== TG 18:0_18:1_20:4 ==

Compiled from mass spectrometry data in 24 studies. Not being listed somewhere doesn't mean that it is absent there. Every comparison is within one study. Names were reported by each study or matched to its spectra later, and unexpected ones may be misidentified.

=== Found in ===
- blood plasma (Homo sapiens) [4 studies]
- liver (Mus musculus) [3 studies]
- brain (Mus musculus) [2 studies]
- peripheral blood mononuclear cells (Homo sapiens) [1 study]
- HCT116 cells (Homo sapiens) [1 study]
- iPSC-derived brain organoids (Homo sapiens) [1 study]
- LIM1215 cells (Homo sapiens) [1 study]
- gingiva (Homo sapiens) [1 study]
- PANC-1 cells (Homo sapiens) [1 study]
- SW1990 cells (Homo sapiens) [1 study]
- skin wound (Mus musculus) [1 study]
- blood plasma (Mus musculus) [1 study]
- skin (Mus musculus) [1 study]
- hepatocytes (Mus musculus) [1 study]
- milk (Mus musculus) [1 study]
- kidney (Mus musculus) [1 study]
- liver (Sus scrofa) [1 study]

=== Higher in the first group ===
- HSV-1 infection (18 h) vs mock, in GM-CSF bone marrow-derived dendritic cells from C57BL/6J mice: 1.8-fold (n=5)
- transient MCAO (5 days, control liposomes) vs sham, in brain hemisphere of adult male mice: 1.9-fold (n=5)
- high-fat diet vs normal control chow, in kidneys of 8-month-old female C57BL/6J mice: 1.6-fold (n=3)

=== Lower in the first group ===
- clodronate liposomes vs control liposomes, both 5 days after transient MCAO, in brain hemisphere of adult male mice: 2.4-fold (n=5)
- ECI2 overexpression vs negative control vector, in human HCT116 colorectal cancer cells: 3.9-fold (n=3)